**Metabolites and membrane lipids in wild-type Streptococcus pneumoniae D39 in chemically defined medium**

Wild-type Streptococcus pneumoniae D39 was grown without added metals in a chemically defined medium and harvested in exponential phase at A600 0.3. Frozen cell pellets were extracted with methanol and profiled by untargeted liquid chromatography–mass spectrometry across reverse-phase and HILIC methods.

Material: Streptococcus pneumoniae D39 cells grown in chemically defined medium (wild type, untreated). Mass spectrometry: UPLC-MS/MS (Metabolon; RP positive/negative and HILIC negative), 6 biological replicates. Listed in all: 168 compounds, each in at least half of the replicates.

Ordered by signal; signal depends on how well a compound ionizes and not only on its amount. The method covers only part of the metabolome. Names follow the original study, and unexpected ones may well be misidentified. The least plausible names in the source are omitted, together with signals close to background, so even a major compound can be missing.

1. Glutamic acid
2. Leucine
3. Proline
4. Phenylalanine
5. Isoleucine
6. Arginine
7. Aspartic acid
8. Lysine
9. Threonine
10. Alanine
11. Pyroglutamic acid
12. Tyrosine
13. Phosphate
14. Asparagine
15. Lactic acid
16. Serine
17. Malic acid
18. Guanine
19. Glutamine
20. Tryptophan
21. Glycine
22. Valine
23. Glyceric acid
24. Fructose 1,6-bisphosphate
25. Palmitic acid
26. DG 16:0_18:1 (tentative)
27. NAD+
28. Hypoxanthine
29. Stearic acid
30. PG 16:0_18:1
31. Ornithine
32. Glycerol 3-phosphate
33. Xanthine
34. Spermidine
35. Glutathione disulfide
36. Histidine
37. DG 16:1_18:1 (tentative)
38. Methionine
39. PG 16:0_16:1 (tentative)
40. DG 14:0_18:1 or DG 16:0_16:1 (tentative)
41. Phosphocholine
42. Palmitoleic acid
43. Adenine
44. Succinic acid
45. AMP
46. Citrulline
47. PG 14:0_16:0 (tentative)
48. Nicotinamide
49. dAMP
50. Phosphoserine
51. Pyridoxine
52. Dihydroxyacetone phosphate
53. 2-Hydroxy-3-methylbutyric acid
54. Myristic acid
55. DG 30:1 (tentative)
56. Sedoheptulose 7-phosphate
57. dTMP
58. PG 14:0_16:1 (tentative)
59. Glycerophosphoglycerol
60. PG 18:0_18:1
61. PG 16:0_16:0
62. Lauric acid
63. Oleic acid or Vaccenic acid
64. PG 18:1_18:1
65. Ala-Leu
66. Adenosine 2',3'-cyclic phosphate
67. UMP
68. CMP
69. Cytidine 3'-monophosphate
70. UDP-N-acetylglucosamine
71. Fumaric acid
72. Guanosine
73. PG 16:1_16:1 (tentative)
74. Inosine
75. CDP-choline
76. dCMP
77. Adenosine
78. Phenyllactic acid
79. Glucose
80. Acetylphosphate
81. Pantothenic acid
82. S-Adenosylmethionine
83. DG 32:1 (tentative)
84. FA 14:1
85. Mevalonic acid
86. Cytidine 2',3'-cyclic phosphate
87. 3'-AMP
88. 2,3-Dihydroxyisovaleric acid
89. Acetyl-CoA
90. Deoxyadenosine
91. 2-Oxoglutaric acid
92. Ribitol
93. Pyridoxamine
94. Thymidine
95. Thiamine
96. Ribose 1-phosphate
97. Cystine
98. Nicotinic acid
99. 3-Phosphoglyceric acid
100. Cytosine
101. dGMP
102. myo-Inositol
103. Pyridoxal
104. 5'-Methylthioadenosine
105. DG 14:0_16:0
106. UDP-glucose
107. PA 16:0_18:1
108. Glucose 6-phosphate
109. UDP-glucuronic acid
110. 3-Hydroxyhexadecanoic acid
111. Fructose 6-phosphate
112. Xanthosine
113. 3'-GMP
114. DG 16:0_16:0 (tentative)
115. Deoxyguanosine
116. Xanthosine 5'-monophosphate
117. 3'-UMP
118. GMP
119. Mannose 6-phosphate
120. dADP
121. Deoxyuridine
122. UDP
123. Deoxycytidine
124. IMP
125. ADP
126. FAD
127. UDP-galactose
128. 2-Hydroxyisocaproic acid
129. Pyridoxamine 5'-phosphate
130. N-Acetylglucosamine or N-Acetylgalactosamine
131. Adenylosuccinic acid
132. Ribose
133. N-Acetylglucosamine 1-phosphate
134. Thiamine pyrophosphate
135. Cysteine
136. Pyruvic acid
137. 3-Hydroxydodecanoic acid
138. 6-Phosphogluconic acid
139. Pseudouridine
140. Orotic acid
141. 3-Hydroxydecanoic acid
142. Coenzyme A
143. Uracil [found in 5 of 6]
144. Fructose
145. NMN
146. Uridine
147. Phenylpyruvic acid
148. ADP-ribose
149. UTP
150. FMN
151. Carbamoylaspartic acid
152. Biotin
153. Pyridoxal 5'-phosphate [found in 5 of 6]
154. CDP
155. LPG 16:0 (tentative)
156. Glutathione
157. LPG 18:1 (tentative)
158. dUMP
159. dTDP
160. Cytidine
161. 3-Hydroxyoctanoic acid
162. Mannose [found in 5 of 6]
163. Dihydroorotic acid [found in 5 of 6]
164. Phosphoenolpyruvic acid [found in 5 of 6]
165. CTP [found in 5 of 6]
166. Thymine
167. Glucosamine 6-phosphate [found in 4 of 6]
168. Galactose 1-phosphate [found in 3 of 6]

Free amino acids, led by glutamate, leucine and proline, dominate the top, which may partly reflect the amino-acid-rich medium.